Metabolites annotated in black wattle (Acacia mearnsii) bark extracts, negative-ion LC-MS

Freeze-dried, powdered bark from plantation-grown black wattle trees in southern Brazil was extracted with room-temperature water, hot water, or 50% or 70% acetone, ethanol or methanol, all acidified with formic acid. The extracts were profiled by untargeted reverse-phase liquid chromatography–mass spectrometry in negative ion mode. Black wattle bark is a major commercial source of condensed tannins (proanthocyanidins), polymers of flavan-3-ol units such as catechin, gallocatechin, robinetinidol and fisetinidol. The aim was to see what else the bark contains besides tannins.

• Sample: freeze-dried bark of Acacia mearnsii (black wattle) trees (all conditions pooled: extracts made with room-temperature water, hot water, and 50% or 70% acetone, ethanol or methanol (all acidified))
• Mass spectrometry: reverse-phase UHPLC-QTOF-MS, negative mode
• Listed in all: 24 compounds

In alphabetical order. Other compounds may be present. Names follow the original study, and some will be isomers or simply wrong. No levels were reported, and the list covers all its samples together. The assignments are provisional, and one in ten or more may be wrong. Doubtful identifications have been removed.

3,7,4'-Trihydroxyflavone; Abscisic acid; alpha-Linolenic acid; Butin; Catechin; Citric acid; Disaccharide; Epicatechin; Epigallocatechin; Fisetin; Fisetinidol; Flavonoid derivative; Flavonoid O-glycoside; Gallic acid; Gallocatechin.
Hydroxybenzoic acid derivative; Liquiritigenin; Long-chain fatty acid; Malic acid; Proanthocyanidin dimer; Proanthocyanidin trimer; Protocatechuic acid; Quercetin; Robinetinidol.

Many of the annotations share a 5-deoxy flavonoid skeleton with a single hydroxyl at position 7 of the A-ring: robinetinidol, fisetinidol, fisetin, butin, liquiritigenin and 3,7,4'-trihydroxyflavone. This fits the prorobinetinidin and profisetinidin tannins typical of Acacia bark, whose extender units are robinetinidol and fisetinidol. Robinetinidol was assigned from its fragmentation pattern without a reference standard, and several entries are compound classes rather than individual compounds.